## TG 66:12

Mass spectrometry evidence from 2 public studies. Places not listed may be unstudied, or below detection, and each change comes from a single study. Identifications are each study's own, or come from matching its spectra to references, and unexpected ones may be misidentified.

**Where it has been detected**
- ovary (Mytilus edulis)  1 study
- testis (Mytilus edulis)  1 study
- ocean water column (microbial community)  1 study